**Lipids in mouse CD8+ T cells 12 h after anti-CD3/anti-CD28 activation versus naive cells**

Mouse splenic CD8+ T cells were stimulated with plate-bound anti-CD3, soluble anti-CD28 and IL-2. Cells taken after 12 h were compared with unstimulated cells at equal cell number, using reversed-phase lipidomics in negative ionization mode.

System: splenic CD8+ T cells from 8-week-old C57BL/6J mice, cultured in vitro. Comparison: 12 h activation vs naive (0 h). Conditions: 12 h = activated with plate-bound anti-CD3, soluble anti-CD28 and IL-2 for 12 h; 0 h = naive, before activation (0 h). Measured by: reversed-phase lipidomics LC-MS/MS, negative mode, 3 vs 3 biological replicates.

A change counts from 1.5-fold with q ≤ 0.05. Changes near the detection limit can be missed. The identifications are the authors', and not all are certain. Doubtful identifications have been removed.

Of 46 compounds tested, 4 were higher and none lower in “12 h” than in “0 h”.

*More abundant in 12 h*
• PG 16:0_18:1; 3.1-fold, 3/3 agree
• PC 16:0_16:1; 2.6-fold, 3/3 agree
• PC 14:0_16:0; 2.4-fold, 3/3 agree
• HexCer 18:1;O2/16:0; 1.8-fold, 3/3 agree

The lipids that change significantly this early are all higher. They carry saturated or monounsaturated chains: PG 16:0_18:1, PC 16:0_16:1, PC 14:0_16:0 and a hexosylceramide with a 16:0 chain.